**Gondoic acid**

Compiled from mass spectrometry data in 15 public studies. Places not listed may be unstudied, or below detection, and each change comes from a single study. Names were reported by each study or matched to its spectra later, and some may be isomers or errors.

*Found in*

• liver (Oncorhynchus mykiss) [2 studies]
• skin (Ahaetulla prasina) [1 study]
• rectal contents (Capra hircus) [1 study]
• blood serum (Capra hircus) [1 study]
• cecal contents (Gallus gallus) [1 study]
• subcutaneous adipose tissue (Gallus gallus domesticus) [1 study]
• blood plasma (Homo sapiens) [1 study]
• duodenal contents (Mus musculus) [1 study]
• jejunal contents (Mus musculus) [1 study]
• ileal contents (Mus musculus) [1 study]
• colon contents (Mus musculus) [1 study]
• feces (Mus musculus) [1 study]
• jejunum (Mus musculus) [1 study]
• hippocampus (Mus musculus) [1 study]
• blood serum (Mus musculus) [1 study]
• liver (Rattus norvegicus) [1 study]
• abdominal subcutaneous adipose tissue (Sus scrofa) [1 study]
• perivascular adipose tissue (Sus scrofa) [1 study]
• bone marrow adipose tissue (Sus scrofa) [1 study]
• mesenteric adipose tissue (Sus scrofa) [1 study]
• epicardial adipose tissue (Sus scrofa) [1 study]
• omental adipose tissue (Sus scrofa) [1 study]
• subcutaneous adipose tissue (Sus scrofa) [1 study]
• intermuscular adipose tissue (Sus scrofa) [1 study]
• mammary adipose tissue (Sus scrofa) [1 study]
• pericardial adipose tissue (Sus scrofa) [1 study]
• perirenal adipose tissue (Sus scrofa) [1 study]
• retroperitoneal adipose tissue (Sus scrofa) [1 study]
• spleen-associated adipose tissue (Sus scrofa) [1 study]

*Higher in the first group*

• feces of mice | non-absorbable antibiotics vs saline, both after total lung irradiation | 5.9-fold (n=6)